Title: Serum metabolites of people with asymptomatic COVID-19 (positive ion mode)

Serum was taken from adults with SARS-CoV-2 infection but no fever or respiratory symptoms, sampled in Hubei, China, in early 2020. People with major comorbidities were excluded. Small molecules were profiled by untargeted reversed-phase LC-MS in positive ion mode.

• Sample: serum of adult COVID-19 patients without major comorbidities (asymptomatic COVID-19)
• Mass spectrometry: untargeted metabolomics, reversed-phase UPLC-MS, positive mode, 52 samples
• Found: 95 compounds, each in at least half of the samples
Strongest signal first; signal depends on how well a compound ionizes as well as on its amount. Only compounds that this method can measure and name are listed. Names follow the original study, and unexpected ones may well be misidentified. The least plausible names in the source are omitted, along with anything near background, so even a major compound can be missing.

Rank	Compound
1	Tryptophan
2	Phenylalanine
3	Isoleucine
4	Carnitine
5	Tyrosine
6	Betaine
7	Valine
8	Proline
9	Choline
10	SM 34:1;O2
11	Creatinine
12	CAR 2:0
13	Creatine
14	Hypoxanthine
15	Uric acid
16	Stachydrine
17	Methionine
18	Glutamine
19	Arginine
20	Glycochenodeoxycholic acid
21	Lysine
22	Histidine
23	Pyroglutamic acid
24	Arachidonic acid
25	Indole-3-acetic acid
26	Docosahexaenoic acid
27	Glycocholic acid
28	PC 16:0_16:0
29	Ornithine
30	Methionine sulfoxide
31	CAR 10:0
32	Cortisol
33	Alanine
34	Kynurenine
35	CAR 3:0
36	Oleic acid
37	S1P d18:1
38	alpha-Tocopherol
39	Indolelactic acid
40	CAR 16:0
41	Phenylacetylglutamine
42	Uracil
43	CAR 12:0
44	Nicotinamide
45	Pro-Leu
46	Cortisone
47	Acetoacetic acid
48	Pantothenic acid
49	Hippuric acid
50	CAR 6:0
51	N6,N6,N6-Trimethyllysine
52	Corticosterone
53	1-Methylhistidine
54	N-Acetylornithine
55	Docosapentaenoic acid
56	Sphingosine
57	Glutarylcarnitine
58	Palmitoleic acid
59	Inosine
60	N-Acetylalanine
61	Taurocholic acid
62	5'-Methylthioadenosine
63	12,13-DiHOME
64	Leu-Pro
65	4-Acetamidobutanoic acid
66	1-Methylnicotinamide
67	Guanidoacetic acid
68	Guanine
69	1-Methyladenosine
70	Methylimidazoleacetic acid
71	Anthranilic acid
72	Bilirubin
73	4-Guanidinobutanoic acid
74	Gly-Leu
75	Biotin
76	Phenylacetic acid
77	4-Pyridoxic acid
78	Xanthurenic acid
79	Azelaic acid
80	Cholic acid
81	4-Hydroxyphenylacetic acid
82	Deoxycholic acid
83	3-Hydroxyphenylacetic acid
84	3-Methylxanthine
85	Cotinine
86	Caffeine
87	Adenosine
88	7-Methylxanthine
89	1-Methyluric acid
90	N-Acetyltryptophan
91	Theobromine
92	Paraxanthine
93	Kynurenic acid
94	Theophylline
95	Lopinavir

Amino acids, carnitine and acetylcarnitine, betaine, choline and creatinine dominate the signal. Dietary and exposure markers such as caffeine, theobromine, cotinine and stachydrine are detected. So is lopinavir, an antiviral that was used to treat COVID-19 at the time.